Metabolites in culture supernatant of patient-derived human gastric cancer organoids on chip (negative-mode LC-MS)

Patient-derived gastric cancer organoids were grown alone on a microfluidic chip, and their culture supernatant was collected without any drug treatment. The spent medium holds both unconsumed medium ingredients and compounds that the tumour cells release. This list covers metabolites detected by reversed-phase LC-MS in negative ion mode, which favours organic acids, fatty acids and acidic lipids.

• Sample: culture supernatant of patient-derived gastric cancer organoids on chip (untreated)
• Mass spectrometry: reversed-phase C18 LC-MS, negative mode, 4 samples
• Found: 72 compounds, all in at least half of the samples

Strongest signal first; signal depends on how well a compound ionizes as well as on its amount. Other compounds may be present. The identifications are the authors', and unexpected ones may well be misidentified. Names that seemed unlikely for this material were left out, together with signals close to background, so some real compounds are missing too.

1. Succinic acid
2. Malic acid
3. Pantothenic acid
4. Arachidonic acid
5. Pyroglutamic acid
6. Uric acid
7. Xanthine
8. 2-Hydroxybutyric acid
9. Glutamic acid
10. Dihomo-gamma-linolenic acid
11. Citric acid
12. Stearic acid
13. 3-Hydroxyisovaleric acid
14. 2-Hydroxyisocaproic acid
15. 2-Hydroxyglutaric acid
16. LPE 18:1
17. LPE P-16:0
18. Pseudouridine
19. N-Acetylneuraminic acid
20. Glutaric acid
21. Aspartic acid
22. 2-Oxobutanoic acid
23. LPE 18:0
24. LPE P-18:1
25. FA 20:2
26. 3-Methyl-2-oxobutanoic acid
27. Xanthosine
28. Azelaic acid
29. N-Lactoyl-phenylalanine
30. Phenyllactic acid
31. 2-Aminoadipic acid
32. Glucuronic acid
33. Fructose 6-phosphate
34. N-Lactoyl-methionine
35. N-Acetylalanine
36. Inosine
37. N-Acetylvaline
38. Thymidine
39. N-Acetylasparagine
40. Serine
41. N-Acetyltryptophan
42. cis-Aconitic acid
43. N-Lactoyltyrosine
44. N-Acetylphenylalanine
45. N-Acetyltyrosine
46. Folic acid
47. LPE 18:2
48. gamma-Glu-Tyr
49. LPE 20:3
50. Glycerophosphoethanolamine
51. 2-Methylbutyric acid
52. LPE 22:5
53. LPE 22:6
54. LPE 22:4
55. Pentadecanoic acid
56. N6-Acetyllysine
57. S1P
58. N-Acetylglutamic acid
59. Dimethylarginine
60. N2,N2-Dimethylguanosine
61. N4-Acetylcytidine
62. Glycerophosphoinositol
63. Capric acid
64. Val-Val
65. Nicotinuric acid
66. His-Tyr
67. Pro-Gly
68. Ile-Val
69. N-Formylkynurenine
70. Val-Phe
71. Ser-Phe
72. Ser-Leu

Succinic and malic acid lead the list, followed by pantothenic acid (vitamin B5, a routine medium vitamin) and arachidonic acid. The purine breakdown products uric acid and xanthine also rank high, and several lysophosphatidylethanolamines are detected at lower levels. Much of the supernatant reflects the medium formulation, and signal intensity depends on how well each compound ionizes, so ranks across different compounds are only approximate.